# Metabolites identified in chicken cecal tissue by positive-mode reverse-phase LC-MS

Chickens, some challenged with Salmonella and some given an intervention called CeKae, were sampled for cecal tissue. The tissue was extracted with cold aqueous methanol and analysed by untargeted reverse-phase LC-MS in positive ion mode. Identifications rest on accurate mass and MS/MS matching to a spectral library. Because the list pools all conditions and carries no amounts, it records presence only.

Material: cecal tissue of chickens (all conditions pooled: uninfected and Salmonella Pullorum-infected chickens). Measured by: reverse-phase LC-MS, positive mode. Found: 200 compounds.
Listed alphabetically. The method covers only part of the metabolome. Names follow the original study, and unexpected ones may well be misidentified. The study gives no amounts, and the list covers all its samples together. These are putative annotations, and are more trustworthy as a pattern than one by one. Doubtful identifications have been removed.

1-Methyladenosine
2-Methylbutyrylcarnitine
5'-Methylthioadenosine
5-Hydroxyindoleacetic acid
5-Hydroxylysine
Adenine
Adenosine
Ala-Ala
Ala-Lys
Ala-Pro
Ala-Trp
Arg-Leu
Arg-Ser
Arginine
Asn-Gln
Asn-Phe
Asn-Pro
Asn-Trp
Asn-Tyr
Asp-Arg
Asp-Gly
Asp-His
Asp-Val
Asparagine
Betaine
Biliverdin
Cadaverine
CAR 10:0
CAR 12:0
CAR 14:0
CAR 14:1
CAR 16:0
CAR 16:1
CAR 18:0
CAR 18:1
CAR 18:2
CAR 2:0
CAR 3:0
CAR 4:0
CAR 4:0;OH
CAR 6:0
CAR 8:0
Carnitine
Cer 18:0;O2/18:0
Choline
Citrulline
CMP
Creatine
Cys-Gly
Cystathionine
Cysteine
Cysteine-glutathione disulfide
Cytosine
Dimethylglycine
Ergothioneine
Fucose
gamma-Glu-Asp
gamma-Glu-Cys
gamma-Glu-Gln
gamma-Glu-Glu
gamma-Glu-Leu
gamma-Glu-Met
gamma-Glu-Tyr
gamma-Glu-Val
Gln-Thr
Glu-Gly
Glu-Thr
Glu-Tyr
Glutamine
Glutathione
Gly-Gln
Gly-His
Gly-Met
Gly-Pro
Gly-Trp
Gly-Tyr
Gly-Val
Glycerophosphocholine
Glycerophosphoethanolamine
His-Leu
His-Phe
His-Trp
Histamine
Homoarginine
Homocitrulline
Hyp-Asn
Hyp-Ile
Hyp-Leu
Hyp-Val
Hypotaurine
Ile-Ala
Ile-Gln
Ile-Glu
Ile-Ile
Ile-Pro
Imidazolepropionic acid
Indole-3-acetic acid
Indole-3-carboxaldehyde
Indole-3-carboxylic acid
Indole-3-propionic acid
Kynurenine
Leu-Asn
Leu-Phe
Leu-Thr
Leucine
LPC 15:0
LPC 16:0
LPC 17:0
LPC 18:0
LPC 18:1
LPC 18:2
LPC 20:2
LPC 20:3
LPC 20:4
LPC 22:4
LPC 22:5
LPC 22:6
LPC O-16:0
LPC O-18:0
LPC P-16:0
LPE 16:0
LPE 18:2
LPE 20:3
LPE 20:4
LPE 22:6
Lys-Pro
Lysine
Methionine
MG 18:1
MG 20:4
N-Acetylarginine
N-Acetylasparagine
N-Acetylglutamine
N-Acetylhistidine
N-Acetylleucine
N-Acetylmethionine
N-Acetylserine
N-Acetyltyrosine
N-Acetylvaline
N6,N6,N6-Trimethyllysine
N6-Acetyllysine
Nicotinamide
Pantothenic acid
PE 18:1_20:4
Phe-Ala
Phe-Arg
Phe-Asp
Phe-Gly
Phe-Met
Phe-Phe
Phe-Ser
Phe-Thr
Phosphoethanolamine
Phosphoserine
Pro-Ala
Pro-Arg
Pro-Gln
Pro-Ile
Pro-Leu
Pro-Pro
Pro-Tyr
Pro-Val
Riboflavin
S-Adenosylhomocysteine
S-Adenosylmethionine
Ser-Glu
Ser-His
Ser-Leu
Ser-Lys
Ser-Met
Ser-Pro
Ser-Ser
Ser-Tyr
Ser-Val
Spermidine
Spermine
Sphinganine
Sphingosine
Thr-Lys
Thr-Met
Thr-Phe
Thr-Pro
Thr-Ser
Thr-Tyr
Threonine
Trp-Leu
Trp-Ser
Tryptophan
Tyr-Gln
Tyr-Gly
Tyr-Ile
Tyr-Phe
Tyrosine
Val-Arg
Val-Gln
Val-His
Val-Phe
Val-Pro
Val-Val
Valine

A series of acylcarnitines from acetyl- to long-chain species is consistent with fatty acid oxidation in the tissue. Many dipeptides were identified, along with a range of lysophosphatidylcholines. Tryptophan-derived indoles such as indole-3-propionic acid and indole-3-acetic acid are typical products of gut bacteria and reflect the microbe-rich cecal environment.